Metabolites detected in mouse brain by negative-mode reverse-phase LC-MS

Whole brains were taken from C57 mice that were mock-infected or infected with Japanese encephalitis virus, a mosquito-borne flavivirus that can cause encephalitis. Some mice were left untreated and some were given antibiotics to deplete the gut microbiota or a faecal microbiota transplant. The names below were reported across all brain samples together, without amounts.

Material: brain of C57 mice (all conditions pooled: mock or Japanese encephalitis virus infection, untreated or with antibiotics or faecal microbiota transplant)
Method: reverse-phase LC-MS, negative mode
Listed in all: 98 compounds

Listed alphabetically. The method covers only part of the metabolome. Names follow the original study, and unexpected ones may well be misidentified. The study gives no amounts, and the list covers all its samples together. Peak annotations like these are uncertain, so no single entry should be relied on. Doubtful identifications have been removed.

2-Hydroxyglutaric acid
2-Hydroxypalmitic acid
2-Hydroxystearic acid
2-Oxobutanoic acid
3-Aminoisobutyric acid
3-Hydroxy-3-methylglutaric acid
3-Hydroxyisovaleric acid
3-Phosphoglyceric acid
5'-Methylthioadenosine
Aconitic acid
Adenine
Alanine
Arachidonic acid
Ascorbic acid
Aspartic acid
ATP
Carnosine
Citric acid
Coenzyme A
Creatine
FA 16:1
FA 18:2
FA 20:2
FA 20:4
FA 22:5
FAD
Fructose 1,6-bisphosphate
Glucose 6-phosphate
Glutamic acid
Glutamine
Glutaric acid
Glutathione
Glutathione disulfide
Glyceric acid
GMP
GTP
Guanosine
Hippuric acid
Histidine
Homocarnosine
Hypoxanthine
Indoxyl sulfate
Inosine
Isocitric acid
Isoleucine
Ketoleucine
LPC 16:0
LPE 16:0
LPE 18:0
LPE 18:2
LPE 20:4
LPE 22:6
LPI 18:0
LPI 18:1
LPI 20:4
LPS 18:1
LPS 22:6
Lysine
Malic acid
Methionine
Myristic acid
N-Acetylalanine
N-Acetylneuraminic acid
Pantothenic acid
PE 16:0_18:2
PE 18:0_18:2
PE 18:0_20:4
PE O-18:1_22:6
PE P-16:0/22:6
Pentadecanoic acid
Phenylalanine
Phosphate
Phosphoethanolamine
PI 18:1_20:4
Proline
PS 16:0_24:1
PS 18:0_18:1
PS 18:0_20:4
PS 18:1_22:6
Pyroglutamic acid
Pyruvic acid
S-Adenosylhomocysteine
Serine
Stearic acid
Taurine
Threonine
Thymidine
Tryptophan
Tyrosine
UDP-galactose
UDP-glucose
UDP-N-acetylgalactosamine
UDP-N-acetylglucosamine
Uracil
Uric acid
Uridine
Xanthine
Xanthosine

The list includes nucleotides and nucleotide sugars (ATP, GTP, UDP-glucose, UDP-N-acetylglucosamine), glutathione in its reduced and oxidized forms, and many lysophospholipids and phospholipids. Homocarnosine, a dipeptide characteristic of nervous tissue, appears alongside carnosine. Because brain tissue contains blood, some compounds may partly reflect circulating metabolites, and the list pools infected and uninfected animals.